Title: Metabolite changes in Giardia duodenalis WB trophozoites infected with Giardiavirus

Giardiavirus was introduced in the laboratory into the virus-free WB isolate of Giardia duodenalis, and infected trophozoites were compared with the uninfected parental line using a targeted LC-MS/MS energy-metabolite panel. Giardia lacks conventional mitochondria and depends on glycolysis and arginine catabolism for ATP. The virus is a persistent double-stranded RNA virus thought to reshape host translation and metabolism.

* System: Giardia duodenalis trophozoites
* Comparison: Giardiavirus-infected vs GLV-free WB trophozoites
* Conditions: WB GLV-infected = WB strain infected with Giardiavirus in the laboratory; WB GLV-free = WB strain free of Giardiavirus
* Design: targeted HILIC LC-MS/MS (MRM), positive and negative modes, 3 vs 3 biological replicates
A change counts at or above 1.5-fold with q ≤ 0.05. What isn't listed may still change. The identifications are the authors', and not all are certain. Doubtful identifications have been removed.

Of 56 compounds tested, 5 were higher and 12 lower in “WB GLV-infected” than in “WB GLV-free”.

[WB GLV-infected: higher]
* 6-Phosphogluconic acid  7.2-fold, 3/3 agree
* Ribose 5-phosphate  3-fold, 3/3 agree
* Gluconic acid  2.9-fold, 3/3 agree
* Erythrose 4-phosphate  2.8-fold, 3/3 agree
* Fructose 1,6-bisphosphate  2.6-fold, 3/3 agree

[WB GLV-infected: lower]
* 3-Phosphoglyceric acid  3.1-fold, 3/3 agree
* Phosphoenolpyruvic acid  3-fold, 3/3 agree
* Aspartic acid  2.9-fold, 3/3 agree
* Lysine  2.8-fold, 3/3 agree
* Asparagine  2.6-fold, 3/3 agree
* Argininosuccinic acid  2.5-fold, 3/3 agree
* Citrulline  2.5-fold, 3/3 agree
* UDP-N-acetylglucosamine  2.3-fold, 3/3 agree
* dAMP  2.2-fold, 3/3 agree
* cAMP  2.2-fold, 3/3 agree
* Leucine  2-fold, 3/3 agree

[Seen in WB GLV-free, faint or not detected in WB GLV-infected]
* Glucose  3/3 replicates

Pentose phosphate pathway metabolites rise in infected cells: 6-phosphogluconic acid, ribose 5-phosphate and erythrose 4-phosphate, along with gluconic acid. Fructose 1,6-bisphosphate is also higher, while the lower glycolytic intermediates 3-phosphoglyceric acid and phosphoenolpyruvic acid fall. The infected line was derived and passaged separately from its parent, so some drift between lines cannot be excluded, and glucose may partly reflect residual culture medium.